== Oleanolic acid ==

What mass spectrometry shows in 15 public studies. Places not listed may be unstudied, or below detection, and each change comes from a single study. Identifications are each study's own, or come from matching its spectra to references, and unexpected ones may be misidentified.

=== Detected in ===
  feces (Homo sapiens)	2 studies
  feces (Bos taurus)	1 study
  feces (Felis catus)	1 study
  fine root (Geranium pratense)	1 study
  leaf (Knautia arvensis)	1 study
  fine root (Knautia arvensis)	1 study
  fine root (Lathyrus pratensis)	1 study
  shoot (Lavandula angustifolia)	1 study
  leaf (Lotus corniculatus)	1 study
  fine root (Lotus corniculatus)	1 study
  fine root (Medicago x varia)	1 study
  cecal contents (Mus musculus)	1 study
  feces (Mus musculus)	1 study
  leaf (Plantago lanceolata)	1 study
  fine root (Plantago lanceolata)	1 study
  leaf (Plantago media)	1 study
  fine root (Plantago media)	1 study
  leaf (Prunella vulgaris)	1 study
  fine root (Prunella vulgaris)	1 study
  root (Prunus mume)	1 study
  cecal content (Sus scrofa)	1 study
  leaf (Taraxacum officinale)	1 study
  fine root (Taraxacum officinale)	1 study
  fine root (Vicia cracca)	1 study
  flower (Vitex negundo)	1 study
  stem (Vitex negundo)	1 study
  cane (Vitis vinifera)	1 study
  leaf (Vitis vinifera)	1 study
  berry (Vitis vinifera)	1 study

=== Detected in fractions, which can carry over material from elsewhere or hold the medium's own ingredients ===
  fruit, extracellular vesicles (Hippophae rhamnoides)	1 study

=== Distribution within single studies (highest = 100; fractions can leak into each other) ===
  Vitex negundo: stem 100, flower 13, leaf 4

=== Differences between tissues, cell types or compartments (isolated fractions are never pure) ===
  flower vs stem, in Vitex negundo: 6.6× lower (n=3)
  flower vs leaf, in Vitex negundo: 3.2× higher (n=3)
  leaf vs fine root, in Geranium pratense: 12× lower (n=19)
  stem vs leaf, in Vitex negundo: 21× higher (n=3)